Title: Metabolites in Lactobacillus plantarum HNU082 culture supernatant (negative ion mode)

This profile comes from the spent culture medium of Lactobacillus plantarum strain HNU082, measured by untargeted reverse-phase LC-MS/MS in negative ion mode. The strain was screened as a candidate probiotic to combine with gefitinib, an EGFR inhibitor, in non-small cell lung cancer. Both residual medium ingredients and bacterial products contribute to what is detected.

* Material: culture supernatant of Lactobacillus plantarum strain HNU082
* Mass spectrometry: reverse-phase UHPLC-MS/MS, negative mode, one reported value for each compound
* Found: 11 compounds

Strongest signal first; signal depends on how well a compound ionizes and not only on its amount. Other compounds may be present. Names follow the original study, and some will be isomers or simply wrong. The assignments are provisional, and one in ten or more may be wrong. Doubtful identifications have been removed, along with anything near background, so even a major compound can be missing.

* 2-Hydroxycaproic acid
* Citric acid
* 3-Hydroxydecanoic acid
* Indolelactic acid
* UDP-galactose
* Phenylpyruvic acid
* Asp-Phe
* CMP
* ADP
* Glu-Gln
* FAD

Besides 2-hydroxycaproic acid and citric acid, the list includes indolelactic acid and phenylpyruvic acid. These are aromatic amino acid catabolites commonly produced by lactic acid bacteria. 3-Hydroxydecanoic acid, a hydroxylated fatty acid, is also prominent.